Metabolites of subcutaneous fat in female versus male yaks (Bos grunniens), positive-mode LC-MS

Four-year-old female and male yaks were grazed on a Qinghai pasture through the summer, fasted overnight and slaughtered. Subcutaneous adipose tissue was extracted with aqueous methanol and profiled by reverse-phase UHPLC-QTOF mass spectrometry in positive ion mode. Female yaks in this herd carried more body and subcutaneous fat than males, so the comparison asks how fat tissue chemistry differs between the sexes.

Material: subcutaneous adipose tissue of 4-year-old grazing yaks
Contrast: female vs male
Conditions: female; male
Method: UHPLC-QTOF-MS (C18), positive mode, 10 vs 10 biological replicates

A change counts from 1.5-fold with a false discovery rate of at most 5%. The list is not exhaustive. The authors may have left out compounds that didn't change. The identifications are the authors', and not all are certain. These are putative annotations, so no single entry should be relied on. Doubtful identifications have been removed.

Of 17 compounds compared, 1 was higher and none lower in “female” than in “male”.

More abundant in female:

| Metabolite | Factor | Same direction in | q |
| --- | --- | --- | --- |
| LPC 16:0 | 3.4x | 10/10 | 0.02 |

Lysophosphatidylcholine 16:0, higher in females, is a breakdown product of phosphatidylcholine that is also plentiful in blood plasma. Residual blood in the dissected fat could therefore contribute to its level alongside the tissue's own lipid turnover.